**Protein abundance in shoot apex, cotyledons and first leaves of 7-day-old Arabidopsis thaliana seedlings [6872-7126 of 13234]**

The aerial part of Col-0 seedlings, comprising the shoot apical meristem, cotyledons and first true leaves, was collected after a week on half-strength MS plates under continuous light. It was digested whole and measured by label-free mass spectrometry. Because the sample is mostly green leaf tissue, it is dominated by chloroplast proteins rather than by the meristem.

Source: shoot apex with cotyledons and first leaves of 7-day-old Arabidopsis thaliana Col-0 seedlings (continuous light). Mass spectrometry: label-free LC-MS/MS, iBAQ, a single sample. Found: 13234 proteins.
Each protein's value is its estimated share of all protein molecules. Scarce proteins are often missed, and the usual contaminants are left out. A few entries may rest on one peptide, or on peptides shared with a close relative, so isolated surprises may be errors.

| symbol | protein | abundance (ppm) |
| --- | --- | --- |
| AAO3 | Abscisic-aldehyde oxidase | 4.7 |
| At4g21720 | (thale cress) hypothetical protein | 4.7 |
| At1g22660 | Polynucleotide adenylyltransferase family protein | 4.6 |
| PDLP7 | Plasmodesmata-located protein 7 | 4.6 |
| FH | Frataxin, mitochondrial | 4.6 |
| At2g18245 | Alpha/beta-Hydrolases superfamily protein | 4.6 |
| At5g52380 | CCHC-type domain-containing protein | 4.6 |
| TBL40 | Protein trichome birefringence-like 40 | 4.6 |
| CPK32 | Calcium-dependent protein kinase 32 | 4.6 |
| RPS9C | Small ribosomal subunit protein uS4y | 4.6 |
| XI-I | Myosin-15 | 4.6 |
| At1g23280 | Protein MAK16 homolog | 4.6 |
| At3g17330 | YTH domain-containing family protein | 4.6 |
| RER5 | Protein RETICULATA-RELATED 5, chloroplastic | 4.6 |
| ECA4 | Calcium-transporting ATPase 4, endoplasmic reticulum-type | 4.6 |
| COIL | Coilin | 4.6 |
| SPHK1 | Sphingosine kinase 1 | 4.6 |
| CK1 | Probable choline kinase 1 | 4.6 |
| At4g30825 | Pentatricopeptide repeat-containing protein At4g30825, chloroplastic | 4.6 |
| BIR2 | Inactive LRR receptor-like serine/threonine-protein kinase BIR2 | 4.6 |
| MKK3 | Mitogen-activated protein kinase kinase 3 | 4.6 |
| PLDBETA1 | Phospholipase D beta 1 | 4.6 |
| GASA11 | Gibberellin-regulated protein 11 | 4.6 |
| NOI4 | Protein NOI4 | 4.6 |
| At4g02010 | AT4g02010/T10M13_2 | 4.6 |
| At1g08125 | S-adenosyl-L-methionine-dependent methyltransferases superfamily protein | 4.6 |
| At2g46080 | (thale cress) hypothetical protein | 4.6 |
| SAC9 | Probable phosphoinositide phosphatase SAC9 | 4.6 |
| AT3G42850 |  | 4.6 |
| MEE14 | CCG-binding protein 1 | 4.6 |
| GAUT13 | Probable galacturonosyltransferase 13 | 4.6 |
| MTACP1 | Acyl carrier protein 1, mitochondrial | 4.6 |
| NADK3 | NADH kinase | 4.6 |
| EMB514 | Protein EMBRYO DEFECTIVE 514 | 4.6 |
| At4g29033 | Putative defensin-like protein 31 | 4.6 |
| SCY2 | Preprotein translocase subunit SCY2, chloroplastic | 4.6 |
| At5g66950 | Uncharacterized protein At5g66950 | 4.6 |
| QSOX1 | Sulfhydryl oxidase 1 | 4.6 |
| At1g01920 | SET domain-containing protein | 4.6 |
| At5g49530 | SIN-like family protein | 4.6 |
| OFUT27 | O-fucosyltransferase 27 | 4.6 |
| NUDT25 | Nudix hydrolase 25 | 4.6 |
| SWI3D | SWI/SNF complex subunit SWI3D | 4.6 |
| At4g29240 | Cell wall hydroxyproline-rich glycoprotein | 4.6 |
| At4g27380 | AT4g27380/M4I22_190 | 4.6 |
| GPAT9 | Glycerol-3-phosphate acyltransferase 9 | 4.6 |
| STE1 | Delta(7)-sterol-C5(6)-desaturase 1 | 4.6 |
| EMB2756 |  | 4.6 |
| XRN2 | 5'-3' exoribonuclease 2 | 4.5 |
| At4g28070 | AFG1-like ATPase family protein | 4.5 |
| TBL16 | Protein trichome birefringence-like 16 | 4.5 |
| At5g63290 | Radical S-adenosyl methionine domain-containing protein 1, mitochondrial | 4.5 |
| STP14 | Sugar transport protein 14 | 4.5 |
| ARID4 | AT-rich interactive domain-containing protein 4 | 4.5 |
| At5g18470 | Bulb-type lectin domain-containing protein | 4.5 |
| At3g54980 | Pentatricopeptide repeat-containing protein At3g54980, mitochondrial | 4.5 |
| At4g31570 | Nucleoporin | 4.5 |
| At2g44730 | Alcohol dehydrogenase transcription factor Myb/SANT-like family protein | 4.5 |
| ABCB20 | ABC transporter B family member 20 | 4.5 |
| At1g70180 | Sterile alpha motif (SAM) domain-containing protein | 4.5 |
| A3G2XYLT | Anthocyanidin 3-O-glucoside 2'''-O-xylosyltransferase | 4.5 |
| At2g19340 | Uncharacterized protein At2g19340 | 4.5 |
| AT3G17750 |  | 4.5 |
| MPK2 | Mitogen-activated protein kinase 2 | 4.5 |
| At1g79270 | YTH domain-containing family protein | 4.5 |
| At5g15390 | tRNA/rRNA methyltransferase (SpoU) family protein | 4.5 |
| At4g38020 | At4g38020 | 4.5 |
| At3g45630 | Uncharacterized protein | 4.5 |
| APC7 | Anaphase-promoting complex subunit 7 | 4.5 |
| At5g14210 | Protein kinase domain-containing protein | 4.5 |
| At1g16520 | (thale cress) hypothetical protein | 4.5 |
| NUDT27 | Nudix hydrolase 27, chloroplastic | 4.5 |
| UBC32 | Ubiquitin-conjugating enzyme E2 32 | 4.5 |
| AUG5 | AUGMIN subunit 5 | 4.5 |
| At1g53710 | Calcineurin-like metallo-phosphoesterase superfamily protein | 4.5 |
| LSM3A | Sm-like protein LSM3A | 4.5 |
| At1g52320 | Kinesin-like protein | 4.5 |
| ADF1 | Actin-depolymerizing factor 1 | 4.5 |
| PDF2 | Homeobox-leucine zipper protein PROTODERMAL FACTOR 2 | 4.5 |
| JAL41 | Jacalin-related lectin 41 | 4.5 |
| SFC1 | Mitochondrial succinate-fumarate transporter 1 | 4.5 |
| MLO1 | MLO-like protein 1 | 4.5 |
| PRT6 | E3 ubiquitin-protein ligase PRT6 | 4.5 |
| At3g02300 | (thale cress) hypothetical protein | 4.5 |
| At5g09300 | 2-oxoisovalerate dehydrogenase subunit alpha 2, mitochondrial | 4.5 |
| ING2 | PHD finger protein ING2 | 4.5 |
| At1g56220 | Dormancy-associated protein homolog 3 | 4.5 |
| At3g58530 | F-box protein At3g58530 | 4.5 |
| AT5G04750 |  | 4.5 |
| CKA1 | Casein kinase II subunit alpha-1 | 4.5 |
| At1g67590 | Remorin C-terminal domain-containing protein | 4.5 |
| At4g16580 | Probable protein phosphatase 2C 55 | 4.5 |
| CYP71B12 | Cytochrome P450 71B12 | 4.5 |
| At5g22050 | (thale cress) hypothetical protein | 4.5 |
| At4g00231 | MEE50 | 4.5 |
| PGL1 | Probable 6-phosphogluconolactonase 1 | 4.5 |
| At3g08840 | D-alanine-D-alanine ligase family | 4.5 |
| ARP5 | Actin-related protein 5 | 4.5 |
| At4g14200 | Uncharacterized protein At4g14200 | 4.5 |
| At1g50140 | P-loop containing nucleoside triphosphate hydrolases superfamily protein | 4.4 |
| AT3G02030 |  | 4.4 |
| At1g53440 | Probable LRR receptor-like serine/threonine-protein kinase At1g53440 | 4.4 |
| AT5G18790 |  | 4.4 |
| At5g47830 | At5g47830 | 4.4 |
| PRA1A2 | PRA1 family protein A2 | 4.4 |
| BRIZ2 | BRAP2 RING ZnF UBP domain-containing protein 2 | 4.4 |
| PHYE | Phytochrome E | 4.4 |
| At4g11270 | Uncharacterized protein At4g11270 | 4.4 |
| At5g35200 | Putative clathrin assembly protein At5g35200 | 4.4 |
| NPSN12 | Novel plant SNARE 12 | 4.4 |
| RER1 | Protein RETICULATA-RELATED 1, chloroplastic | 4.4 |
| AT4G16100 |  | 4.4 |
| At3g56210 | ARM repeat superfamily protein | 4.4 |
| At5g53940 | Protein yippee-like At5g53940 | 4.4 |
| At1g63110 | AT1G63110 protein | 4.4 |
| MOC1 | Holliday junction resolvase MOC1, chloroplastic | 4.4 |
| At5g27290 | Stress regulated protein | 4.4 |
| MAP70.2 | Microtubule-associated protein 70-2 | 4.4 |
| WNK1 | Serine/threonine-protein kinase WNK1 | 4.4 |
| SLAH2 | S-type anion channel SLAH2 | 4.4 |
| TIC | Protein TIME FOR COFFEE | 4.4 |
| At1g24240 | At1g24240/F3I6_17 | 4.4 |
| GET1 | Protein GET1 | 4.4 |
| NIP1-2 | Aquaporin NIP1-2 | 4.4 |
| ROPGAP7 | Rho GTPase-activating protein 7 | 4.4 |
| KCS5 | 3-ketoacyl-CoA synthase 5 | 4.4 |
| LPCAT2 | Lysophospholipid acyltransferase 2 | 4.4 |
| At2g04900 | Transmembrane protein 256 homolog | 4.4 |
| RFK1 | Probable LRR receptor-like serine/threonine-protein kinase At1g29720 | 4.4 |
| At2g05250 | Uncharacterized protein At2g05250 | 4.4 |
| BETA-OHASE 1 | Beta-carotene 3-hydroxylase 1, chloroplastic | 4.4 |
| PCFS4 | Polyadenylation and cleavage factor homolog 4 | 4.4 |
| MTP12 | Metal tolerance protein 12 | 4.4 |
| PRB1 | Pathogenesis-related protein 1 | 4.4 |
| At4g16770 | AT4G16770 protein | 4.4 |
| ABCB21 | ABC transporter B family member 21 | 4.4 |
| UGT73B2 | UDP-glucosyl transferase 73B2 | 4.4 |
| PUX2 | Plant UBX domain-containing protein 2 | 4.4 |
| MES12 | Putative methylesterase 12, chloroplastic | 4.4 |
| AT5G41020 |  | 4.4 |
| BGLU10 | Beta-glucosidase 10 | 4.4 |
| PCO5 | Plant cysteine oxidase 5 | 4.4 |
| AT1G07705 |  | 4.4 |
| AT1G61980 |  | 4.3 |
| At2g27360 | GDSL esterase/lipase At2g27360 | 4.3 |
| CSLA9 | Glucomannan 4-beta-mannosyltransferase 9 | 4.3 |
| At3g05850 | (thale cress) hypothetical protein | 4.3 |
| LOG2 | Probable E3 ubiquitin-protein ligase LOG2 | 4.3 |
| At1g02180 | Ferredoxin-like protein | 4.3 |
| At3g51580 | (thale cress) hypothetical protein | 4.3 |
| At1g58280 | Phosphoglycerate mutase-like protein 2 | 4.3 |
| BAM8 | Beta-amylase 8 | 4.3 |
| FOX1 | Berberine bridge enzyme-like 3 | 4.3 |
| At1g27350 | At1g27330 | 4.3 |
| At3g06330 | RING/U-box superfamily protein | 4.3 |
| RABG2 | Ras-related protein RABG2 | 4.3 |
| HPT1 | Homogentisate phytyltransferase 1, chloroplastic | 4.3 |
| At4g35335 | CMP-sialic acid transporter 4 | 4.3 |
| At5g43440 | 1-aminocyclopropane-1-carboxylate oxidase homolog 9 | 4.3 |
| MPK12 | Mitogen-activated protein kinase 12 | 4.3 |
| SKOR | Potassium channel SKOR | 4.3 |
| At3g27050 | AT3g27050/MOJ10_14 | 4.3 |
| WIP3 | WPP domain-interacting protein 3 | 4.3 |
| SKIP28 | F-box protein SKIP28 | 4.3 |
| At5g25820 | Exostosin family protein | 4.3 |
| At2g45630 | Putative glycerate dehydrogenase | 4.3 |
| HYH | Transcription factor HY5-like | 4.3 |
| PAGR | Protein PECTIC ARABINOGALACTAN SYNTHESIS-RELATED | 4.3 |
| IRX10L | Probable beta-1,4-xylosyltransferase IRX10L | 4.3 |
| ASF1A | Probable histone chaperone ASF1A | 4.3 |
| ALA1 | Phospholipid-transporting ATPase 1 | 4.3 |
| At1g54610 | Probable serine/threonine-protein kinase At1g54610 | 4.3 |
| BXL5 | Probable beta-D-xylosidase 5 | 4.3 |
| SRFR1 | Suppressor of RPS4-RLD 1 | 4.3 |
| GOS11 | Golgi SNAP receptor complex member 1-1 | 4.3 |
| At5g07490 | Transmembrane protein | 4.3 |
| At1g76440 | (thale cress) hypothetical protein | 4.3 |
| CYP23 | Peptidyl-prolyl cis-trans isomerase CYP23 | 4.3 |
| TAF5 | Transcription initiation factor TFIID subunit 5 | 4.3 |
| BGAL5 | Beta-galactosidase 5 | 4.3 |
| CHX6b | Cation/H(+) antiporter 6B | 4.3 |
| DBR4 | Double-stranded RNA-binding protein 4 | 4.3 |
| At5g42660 | TOD1/MUCI70 glycosyltransferase-like domain-containing protein | 4.3 |
| At5g46850 | Phosphatidylinositol-glycan biosynthesis class X-like protein | 4.3 |
| CSLD3 | Cellulose synthase-like protein D3 | 4.3 |
| At4g15010 | AT4G15010 protein | 4.3 |
| At2g44970 | Uncharacterized protein At2g44970 | 4.3 |
| At3g50780 | BTB/POZ domain-containing protein At3g50780 | 4.3 |
| ARF8 | Auxin response factor 8 | 4.3 |
| DCP2 | mRNA-decapping enzyme subunit 2 | 4.3 |
| At5g10630 | Uncharacterized protein At5g10630 | 4.3 |
| UBC6 | Ubiquitin-conjugating enzyme E2 6 | 4.3 |
| At1g77930 | J domain-containing protein | 4.3 |
| MES9 | Methylesterase 9 | 4.3 |
| CPLS1 | ATP-dependent Clp protease adapter protein CLPS1, chloroplastic | 4.3 |
| At4g01995 | Beta-carotene isomerase D27 | 4.3 |
| At2g40860/At2g40870 | Protein kinase and PP2C-like domain-containing protein | 4.3 |
| CPK28 | Calcium-dependent protein kinase 28 | 4.3 |
| At2g34050 | ATP synthase mitochondrial F1 complex assembly factor 1 | 4.3 |
| At1g71170 | Probable 3-hydroxyisobutyrate dehydrogenase-like 2, mitochondrial | 4.3 |
| At1g27595 | Symplekin | 4.3 |
| PDCB5 | PLASMODESMATA CALLOSE-BINDING PROTEIN 5 | 4.3 |
| At3g03010 | peptidyl-tRNA hydrolase | 4.3 |
| At4g04670 | tRNA wybutosine-synthesizing protein 2/3/4 | 4.3 |
| At3g25805 | Transmembrane protein | 4.3 |
| MIP2 | MAG2-interacting protein 2 | 4.3 |
| At3g51100 | Altered inheritance of mitochondria protein | 4.3 |
| At1g04555 | Transmembrane protein | 4.3 |
| At4g10730 | Uncharacterized protein AT4g10730 | 4.3 |
| At3g01380 | GPI ethanolamine phosphate transferase 1 | 4.3 |
| IQM1 | IQ domain-containing protein IQM1 | 4.2 |
| ALF4 | Aberrant root formation protein 4 | 4.2 |
| PCO4 | Plant cysteine oxidase 4 | 4.2 |
| At1g17130 | Splicing factor YJU2 | 4.2 |
| AGD3 | ADP-ribosylation factor GTPase-activating protein AGD3 | 4.2 |
| ANN3 | Annexin D3 | 4.2 |
| At5g25490 | Ran BP2/NZF zinc finger-like superfamily protein | 4.2 |
| TIM22-4 | Mitochondrial import inner membrane translocase subunit TIM22-4 | 4.2 |
| UGT74F1 | Flavonol 7-O-beta-glucosyltransferase UGT74F1 | 4.2 |
| ABCC8 | ABC transporter C family member 8 | 4.2 |
| OGG1 | N-glycosylase/DNA lyase OGG1 | 4.2 |
| VPS2.2 | Vacuolar protein sorting-associated protein 2 homolog 2 | 4.2 |
| AT5G45500 |  | 4.2 |
| FRS12 | Protein FAR1-RELATED SEQUENCE 12 | 4.2 |
| UBC18 | Probable ubiquitin-conjugating enzyme E2 18 | 4.2 |
| At5g12850 | Zinc finger CCCH domain-containing protein 56 | 4.2 |
| At3g25120 | At2g45250 | 4.2 |
| At1g02370 | Pentatricopeptide repeat-containing protein At1g02370, mitochondrial | 4.2 |
| LPE1 | Protein LOW PHOTOSYNTHETIC EFFICIENCY 1, chloroplastic | 4.2 |
| CRR21 | Pentatricopeptide repeat-containing protein At5g55740, chloroplastic | 4.2 |
| At1g18180 | 3-oxo-5-alpha-steroid 4-dehydrogenase (DUF1295) | 4.2 |
| At1g49730 | Probable receptor-like protein kinase At1g49730 | 4.2 |
| PUB25 | U-box domain-containing protein 25 | 4.2 |
| PERK13 | Proline-rich receptor-like protein kinase PERK13 | 4.2 |
| PCMP-E95 | Pentatricopeptide repeat-containing protein At3g22150, chloroplastic | 4.2 |
| GAD4 | Glutamate decarboxylase 4 | 4.2 |
| AT5G62030 |  | 4.2 |
| At2g47060 | Probable receptor-like protein kinase At2g47060 | 4.2 |
| At4g10970 | Ribosome maturation factor | 4.2 |
| CHR4 | Protein CHROMATIN REMODELING 4 | 4.2 |
| IQD29 | Protein IQ-DOMAIN 29 | 4.2 |
| At1g47380 | Probable protein phosphatase 2C 12 | 4.2 |
| XEG113 | Arabinosyltransferase XEG113 | 4.2 |
| PYL5 | Abscisic acid receptor PYL5 | 4.2 |
| LPPE1 | Lipid phosphate phosphatase epsilon 1, chloroplastic | 4.2 |
| At2g03780 | At2g03780 | 4.2 |
| At1g77700 | Pathogenesis-related thaumatin superfamily protein | 4.2 |
| LHY | Protein LHY | 4.2 |
| AGD4 | ADP-ribosylation factor GTPase-activating protein AGD4 | 4.2 |
| CLPX3 | CLP protease regulatory subunit CLPX3, mitochondrial | 4.2 |
| GATA28 | GATA transcription factor 28 | 4.2 |
| DPL1 | Sphingosine-1-phosphate lyase | 4.2 |
| At3g53950 | Aldehyde oxidase GLOX | 4.1 |
| At4g35930 | F-box protein At4g35930 | 4.1 |
| SMP2 | Pre-mRNA-splicing factor SLU7-B | 4.1 |